Title: Lipids detected in Vitis vinifera Ribolla Gialla grape berries and their compartments (positive ion mode) (rows 1–109 of 219)

Ribolla Gialla grape berries were sampled from an Italian vineyard at a series of dates through ripening. At harvest, skins, pulp and seeds were also analysed separately. Lipids were extracted with a chloroform–methanol method and annotated by reversed-phase liquid chromatography with tandem mass spectrometry in positive ion mode, which favours neutral lipids such as di- and triacylglycerols. The list pools annotations across these materials.

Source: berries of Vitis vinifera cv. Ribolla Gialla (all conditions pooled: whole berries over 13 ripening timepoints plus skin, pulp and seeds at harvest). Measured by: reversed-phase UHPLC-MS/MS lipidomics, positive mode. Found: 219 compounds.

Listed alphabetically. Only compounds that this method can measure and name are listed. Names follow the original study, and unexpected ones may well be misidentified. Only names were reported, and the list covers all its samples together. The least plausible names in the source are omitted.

* acMGDG 18:2_18:2_18:2
* acMGDG 18:2_18:2_18:3
* acMGDG 18:2_18:3_18:3
* acMGDG 18:3_18:3_18:3
* Catechin or Epicatechin
* Cer;O4 18:1_22:0
* Cer;O4 18:1_24:0
* Cer;O4 44:1
* DG 16:0_16:0
* DG 16:0_16:1 or DG 14:0_18:1
* DG 16:0_18:1
* DG 16:0_18:2
* DG 16:0_18:3
* DG 16:1_18:2
* DG 18:0_18:1
* DG 18:0_18:2
* DG 18:0_18:3
* DG 18:1_18:1
* DG 18:1_18:2
* DG 18:2_18:2
* DG 18:2_18:3
* DG 18:2_20:1
* DG 18:2_22:0
* DGDG 18:0_18:3
* DGDG 18:2_18:2
* DGDG 18:2_18:3
* DGDG 18:3_18:3
* DGMG 18:2
* DGMG 18:3
* dmPA 16:0_18:2
* dmPA 18:2_18:2
* HexCer 34:3;O3
* HexCer 38:2;O3
* HexCer 40:1;O4
* HexCer 40:2;O3
* HexCer 41:1;O4
* HexCer 41:2;O3
* HexCer 42:1;O4
* HexCer 42:2;O3
* HexCer 43:1;O4
* HexCer 44:1;O4
* HexCer 44:2;O3
* HexCer 45:1;O4
* HexCer;O3 33:2
* HexCer;O3 34:1
* LPC 16:0
* LPC 18:0
* LPC 18:1
* LPC 18:2
* LPE 16:0
* LPE 18:2
* MGDG 18:1_18:1
* MGDG 18:1_18:2
* MGDG 18:2_18:2
* MGDG 18:2_18:3
* MGDG 18:3_18:3
* mPA 16:0_18:1
* mPA 16:0_18:2
* mPA 16:0_18:3
* mPA 18:1_18:1
* mPA 18:1_18:1 or mPA 18:0_18:2
* mPA 18:1_18:2
* mPA 18:2_18:2
* mPA 18:2_18:3
* mPA 18:2_22:0
* mPA 18:3_18:3
* PA 16:0_16:1
* PA 16:0_18:1
* PA 16:0_18:2
* PA 16:0_18:3
* PA 18:1_18:1
* PA 18:1_18:2
* PA 18:2_18:2
* PA 18:2_18:3
* PA 18:2_22:0
* PA 18:2_24:0
* PA 18:3_18:3
* PC 14:0_18:2
* PC 16:0_16:0
* PC 16:0_16:1
* PC 16:0_18:1
* PC 16:0_18:2
* PC 16:0_18:3
* PC 17:0_18:2
* PC 18:0_18:1
* PC 18:0_18:2
* PC 18:0_18:3
* PC 18:1_18:1
* PC 18:1_18:2
* PC 18:2_18:2
* PC 18:2_18:3
* PC 18:2_20:0
* PC 18:3_18:3
* PC 30:0
* PC 33:2
* PC 34:0
* PC 34:4
* PC 35:1
* PC 35:3
* PC 38:3
* PE 16:0_18:1
* PE 16:0_18:2
* PE 16:0_18:3
* PE 18:0_18:2
* PE 18:0_18:3
* PE 18:1_18:2
* PE 18:2_18:2
* PE 18:2_18:3
* PE 18:2_20:0

Triacylglycerols make up a large part of the list. Many carry very-long saturated chains (20:0 to 26:0) alongside linoleic and linolenic acids, and some are oxidized. Other notable entries are acylated monogalactosyldiacylglycerols, steryl esters and acylated steryl hexosides (SHexCE). Seeds, skins and pulp are pooled with whole berries, so the storage-lipid species cannot be assigned to a compartment from this list.